**Taurine (entries 1 to 239 of 478)**

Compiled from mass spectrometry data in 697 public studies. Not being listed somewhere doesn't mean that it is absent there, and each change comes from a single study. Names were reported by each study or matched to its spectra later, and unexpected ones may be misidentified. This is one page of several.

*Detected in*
blood serum (Mus musculus)  52 studies
feces (Mus musculus)  50 studies
blood plasma (Homo sapiens)  45 studies
blood serum (Homo sapiens)  42 studies
feces (Homo sapiens)  36 studies
liver (Mus musculus)  32 studies
blood plasma (Mus musculus)  19 studies
blood serum (Rattus norvegicus)  15 studies
urine (Homo sapiens)  14 studies
cecal contents (Mus musculus)  14 studies
heart (Mus musculus)  12 studies
colon contents (Mus musculus)  10 studies
brain (Mus musculus)  7 studies
cecal contents (Gallus gallus)  6 studies
saliva (Homo sapiens)  6 studies
hippocampus (Mus musculus)  6 studies
blood (Homo sapiens)  5 studies
bone marrow-derived macrophages (Mus musculus)  5 studies
intestinal contents (Mus musculus)  5 studies
cecal contents (Rattus norvegicus)  5 studies
liver (Rattus norvegicus)  5 studies
blood plasma (Bos taurus)  4 studies
blood serum (Bos taurus)  4 studies
milk (Bos taurus)  4 studies
head (Drosophila melanogaster)  4 studies
gastrocnemius muscle (Mus musculus)  4 studies
blood plasma (Rattus norvegicus)  4 studies
feces (Rattus norvegicus)  4 studies
blood serum (Sus scrofa)  4 studies
blood plasma (Equus caballus)  3 studies
breast milk (Homo sapiens)  3 studies
red blood cells (Homo sapiens)  3 studies
RAW264.7 cells (Mus musculus)  3 studies
colon (Mus musculus)  3 studies
kidney (Mus musculus)  3 studies
longissimus dorsi muscle (Ovis aries)  3 studies
blood serum (Ovis aries)  3 studies
feces (Bos taurus)  2 studies
rectal contents (Bos taurus)  2 studies
rumen fluid (Bos taurus)  2 studies
blood serum (Capra hircus)  2 studies
intestinal contents (Cyprinus carpio)  2 studies
larva (Danio rerio)  2 studies
liver (Eleutheronema tetradactylum)  2 studies
blood serum (Gallus gallus)  2 studies
HEK293 cells (Homo sapiens)  2 studies
colon (Homo sapiens)  2 studies
seminal plasma (Homo sapiens)  2 studies
U2OS cells (Homo sapiens)  2 studies
A549 cells (Homo sapiens)  2 studies
AGS cells (Homo sapiens)  2 studies
cerebrospinal fluid (Homo sapiens)  2 studies
synovial fluid (Homo sapiens)  2 studies
sputum (Homo sapiens)  2 studies
intestinal contents (Larimichthys crocea)  2 studies
blood plasma (Macaca mulatta with Plasmodium knowlesi)  2 studies
bone marrow-derived dendritic cells (Mus musculus)  2 studies
hematopoietic stem cells (Mus musculus)  2 studies
testis (Mus musculus)  2 studies
placenta (Mus musculus)  2 studies
stomach (Mus musculus)  2 studies
skeletal muscle (Mus musculus)  2 studies
cerebral cortex (Mus musculus)  2 studies
immortalized bone marrow-derived macrophages (Mus musculus)  2 studies
quadriceps muscle (Mus musculus)  2 studies
embryonic fibroblasts (Mus musculus)  2 studies
liver (Oncorhynchus mykiss)  2 studies
blood plasma (Ovis aries)  2 studies
esophagus (Rattus norvegicus)  2 studies
heart (Sus scrofa)  2 studies
biceps femoris muscle (Sus scrofa)  2 studies
feces (Sus scrofa)  2 studies
milk (Sus scrofa)  2 studies
coral fragment (Acropora digitifera)  1 study
intestinal contents (Acrossocheilus fasciatus)  1 study
salivary gland (Aedes aegypti)  1 study
skin (Ahaetulla prasina)  1 study
feces (Andrias davidianus)  1 study
embryo (Anopheles gambiae)  1 study
subcutaneous adipose tissue (Anser cygnoides)  1 study
visceral adipose tissue (Anser cygnoides)  1 study
hindgut (Apis mellifera)  1 study
abdomen (Apis mellifera)  1 study
polyp (Aurelia coerulea)  1 study
polyp (Aurelia coerulea with Bacillus paramycoides)  1 study
coelomic fluid (Azumapecten farreri)  1 study
brain (Bombus terrestris)  1 study
hemolymph (Bombus terrestris)  1 study
whole larva (Bombyx mori)  1 study
rumen fluid (Bos grunniens)  1 study
lung (Bos grunniens)  1 study
liver (Bos grunniens)  1 study
milk (Bos grunniens)  1 study
jejunum (Bos grunniens)  1 study
jejunum (Bos grunniens with Escherichia coli)  1 study
jejunum (Bos grunniens with Escherichia coli with Pediococcus pentosaceus)  1 study
liver (Bos taurus)  1 study
rumen epithelium (Bos taurus)  1 study
MDBK cells (Bos taurus)  1 study
jejunal contents (Bos taurus)  1 study
colostrum (Bos taurus)  1 study
kefir (Bos taurus)  1 study
mammary gland (Bos taurus)  1 study
mammary epithelial cells (Bos taurus)  1 study
milk (Bubalus bubalis)  1 study
copepodite (Calanus helgolandicus with Calanus finmarchicus)  1 study
ovary (Canis lupus familiaris)  1 study
blood serum (Canis lupus familiaris)  1 study
blood plasma (Canis lupus familiaris)  1 study
blood plasma (Capra hircus)  1 study
semen (Capra hircus)  1 study
skeletal muscle (Capra hircus)  1 study
rumen fluid (Capra hircus)  1 study
rectal contents (Capra hircus)  1 study
milk (Capra hircus)  1 study
feces (Capra hircus)  1 study
ovary (Capra hircus)  1 study
uterus (Capra hircus)  1 study
cultured cells (Chaetoceros affinis)  1 study
Vero cells (Chlorocebus aethiops)  1 study
visceral mass (Corbicula fluminea)  1 study
cultured cells (Coscinodiscus radiatus)  1 study
cultured cells (Coscinodiscus radiatus with Marinobacter sp. CS1)  1 study
cultured cells (Coscinodiscus radiatus with Mameliella sp. CS4)  1 study
sperm (Crassostrea gigas)  1 study
oocytes (Crassostrea gigas)  1 study
CHO cells (Cricetulus griseus)  1 study
hindgut (Cyprinus carpio)  1 study
hindgut (Cyprinus carpio with Aeromonas hydrophila)  1 study
larva (Danio rerio with Streptococcus pneumoniae)  1 study
intestine (Danio rerio)  1 study
carcass (Drosophila melanogaster)  1 study
whole body (Drosophila melanogaster)  1 study
hemolymph (Drosophila melanogaster)  1 study
muscle (Drosophila melanogaster)  1 study
brain (Eleutheronema tetradactylum)  1 study
intestine (Eleutheronema tetradactylum)  1 study
epidermis (Epinephelus fuscoguttatus x Epinephelus lanceolatus)  1 study
milk (Equus asinus)  1 study
milk (Equus caballus)  1 study
hepatopancreas (Eriocheir sinensis)  1 study
blood serum (Felis catus)  1 study
feces (Felis catus)  1 study
lung (Gallus gallus)  1 study
lung (Gallus gallus with Avian orthoavulavirus 1)  1 study
blood plasma (Gallus gallus)  1 study
blood plasma (Gallus gallus with Mycoplasma synoviae)  1 study
intestinal contents (Gallus gallus)  1 study
seminal plasma (Gallus gallus)  1 study
breast muscle (Gallus gallus)  1 study
cecum (Gallus gallus)  1 study
feces (Gallus gallus)  1 study
liver (Gallus gallus)  1 study
subcutaneous adipose tissue (Gallus gallus domesticus)  1 study
erythroblasts (Homo sapiens)  1 study
SiHa cells (Homo sapiens)  1 study
nasal cavity (Homo sapiens)  1 study
liver (Homo sapiens)  1 study
iPSC-derived cardiomyocytes (Homo sapiens)  1 study
HONE-1 cells (Homo sapiens)  1 study
T47D cells (Homo sapiens)  1 study
HCCLM3 cells (Homo sapiens)  1 study
myometrium (Homo sapiens)  1 study
HAP1 cells (Homo sapiens)  1 study
carotid atherosclerotic plaque (Homo sapiens)  1 study
bronchoalveolar lavage fluid (Homo sapiens with Mycoplasma pneumoniae)  1 study
vaginal secretion (Homo sapiens)  1 study
vagina (Homo sapiens)  1 study
brain organoids (Homo sapiens)  1 study
HCT116 cells (Homo sapiens)  1 study
Huh7 cells (Homo sapiens)  1 study
H1792 cells (Homo sapiens)  1 study
bronchoalveolar lavage fluid (Homo sapiens)  1 study
colostrum (Homo sapiens)  1 study
dried blood spot (Homo sapiens)  1 study
stomach (Homo sapiens)  1 study
diabetic foot ulcer (Homo sapiens with Staphylococcus aureus)  1 study
THLE-2 cells (Homo sapiens)  1 study
SK-OV-3 cells (Homo sapiens)  1 study
monocytes (Homo sapiens)  1 study
thrombus (Homo sapiens)  1 study
nasal mucosa (Homo sapiens)  1 study
adipose tissue (Homo sapiens)  1 study
skin fibroblasts (Homo sapiens)  1 study
tear fluid (Homo sapiens)  1 study
platelets (Homo sapiens)  1 study
A549 cells (Homo sapiens with Alphainfluenzavirus influenzae)  1 study
glioma cells (Homo sapiens)  1 study
pluripotent stem cells (Homo sapiens)  1 study
definitive endoderm (Homo sapiens)  1 study
kidney (Homo sapiens)  1 study
Hep3B cells (Homo sapiens)  1 study
SH-SY5Y cells (Homo sapiens)  1 study
corneal epithelial cells (Homo sapiens)  1 study
corneal epithelial cells (Homo sapiens with Panax notoginseng)  1 study
A2780/DDP cells (Homo sapiens)  1 study
breast (Homo sapiens)  1 study
bronchial epithelial lining fluid (Homo sapiens)  1 study
nasal lavage fluid (Homo sapiens)  1 study
Ramos cells (Homo sapiens)  1 study
B cells (Homo sapiens)  1 study
B cells (Homo sapiens with Human gammaherpesvirus 4)  1 study
PC-3M cells (Homo sapiens)  1 study
sweat (Homo sapiens)  1 study
Calu-3 cells (Homo sapiens)  1 study
skin (Homo sapiens)  1 study
HEK293T cells (Homo sapiens)  1 study
patient-derived xenograft tumor (Homo sapiens with Mus musculus)  1 study
breast tumor (Homo sapiens)  1 study
meconium (Homo sapiens)  1 study
leukocytes (Homo sapiens)  1 study
cerebrospinal fluid (Homo sapiens with Trypanosoma brucei)  1 study
blood plasma (Homo sapiens with Trypanosoma brucei)  1 study
U-87 MG cells (Homo sapiens)  1 study
U-373MG cells (Homo sapiens)  1 study
MIA PaCa-2 cells (Homo sapiens)  1 study
oropharynx (Homo sapiens)  1 study
uterine fluid (Homo sapiens)  1 study
SCC13 cells (Homo sapiens)  1 study
semen (Homo sapiens)  1 study
MCF-7 cells (Homo sapiens)  1 study
MDA-MB-231 cells (Homo sapiens)  1 study
HSC-3 cells (Homo sapiens)  1 study
activated T cells (Homo sapiens)  1 study
milk (Homo sapiens)  1 study
skeletal muscle (Homo sapiens)  1 study
glioblastoma xenograft (Homo sapiens with Mus musculus)  1 study
nasal mucus (Homo sapiens)  1 study
neuroepithelial stem cells (Homo sapiens)  1 study
HepG2 cells (Homo sapiens)  1 study
Jurkat cells (Homo sapiens)  1 study
MOLT-16 cells (Homo sapiens)  1 study
regulatory T cells (Homo sapiens)  1 study
ascending aorta (Homo sapiens)  1 study
OVCAR-8 cells (Homo sapiens)  1 study
786-O cells (Homo sapiens)  1 study
follicular fluid (Homo sapiens)  1 study
in vitro-differentiated adipocytes (Homo sapiens)  1 study
THP-1 cells (Homo sapiens)  1 study